# Coumaroylquinic acid

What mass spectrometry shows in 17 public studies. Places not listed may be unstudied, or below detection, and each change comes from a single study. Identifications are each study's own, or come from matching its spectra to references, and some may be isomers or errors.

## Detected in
leaf (Amaranthus caudatus)	1 study
root (Brassica rapa)	1 study
leaf (Chimonobambusa quadrangularis)	1 study
tuber (Dioscorea polystachya)	1 study
leaf (Ginkgo biloba)	1 study
urine (Homo sapiens)	1 study
flower (Oldenlandia corymbosa)	1 study
fruit (Oldenlandia corymbosa)	1 study
leaf (Oldenlandia corymbosa)	1 study
flower (Oldenlandia diffusa)	1 study
fruit (Oldenlandia diffusa)	1 study
leaf (Oldenlandia diffusa)	1 study
stem (Oldenlandia diffusa)	1 study
grain (Oryza sativa)	1 study
berry (Ribes nigrum)	1 study
shoot (Secale cereale)	1 study
tuber (Solanum tuberosum)	1 study
flower (Vitex negundo)	1 study
stem (Vitex negundo)	1 study
leaf (Vitex negundo)	1 study
leaf (Vitis vinifera)	1 study
supragingival dental plaque (microbial community with Homo sapiens)	1 study

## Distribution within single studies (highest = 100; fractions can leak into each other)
Vitex negundo: flower 100, leaf 7, stem 7

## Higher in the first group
24 °C vs 18 °C, both under natural long day — ripe berries of blackcurrant (Ribes nigrum cv. Narve Viking) — 2× (n=4)
cv. Morellona vs cv. Crognola, 2017 harvest — destoned fruits (flesh and skin) of sweet cherry Prunus avium — 1.5× (n=6)
Tuscan cv. Crognola vs commercial cv. Durone, 2016 — destoned fruits (flesh and skin) of sweet cherry Prunus avium — 3.1× (n=6)
Tuscan cv. Morellona vs commercial cv. Durone, 2016 — destoned fruits (flesh and skin) of sweet cherry Prunus avium — 2.9× (n=6)
black rice varieties vs red rice varieties — mature unmilled grains of Asian rice (Oryza sativa) varieties — 9.1× (n=24)
6 months vs 0 months of storage at 2 °C, cultivar Yanshanzaofeng — kernels of Chinese chestnut (Castanea mollissima) nuts stored at 2 °C — 3× (n=3)
browning-resistant Yanshanzaofeng vs browning-susceptible Yanlong, after 6 months at 2 °C — kernels of Chinese chestnut (Castanea mollissima) nuts stored at 2 °C — 3.8× (n=3)

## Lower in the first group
12 °C vs 18 °C, both under natural long day — ripe berries of blackcurrant (Ribes nigrum cv. Narve Viking) — 1.5× (n=4)

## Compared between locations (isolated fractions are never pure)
flower vs leaf — Oldenlandia corymbosa — 2.8× higher (n=6)
flower vs leaf — Oldenlandia diffusa — 2.9× lower (n=6)
flower vs stem — Vitex negundo — 12× higher (n=3)
flower vs leaf — Vitex negundo — 8.4× higher (n=3)
fruit vs flower — Oldenlandia corymbosa — 5.6× lower (n=6)
fruit vs flower — Oldenlandia diffusa — 1.8× lower (n=6)
leaf vs root — Oldenlandia corymbosa — 450× higher (n=6)
leaf vs root — Oldenlandia diffusa — 860× higher (n=6)
stem vs root — Oldenlandia corymbosa — 55× higher (n=6)
stem vs root — Oldenlandia diffusa — 53× higher (n=6)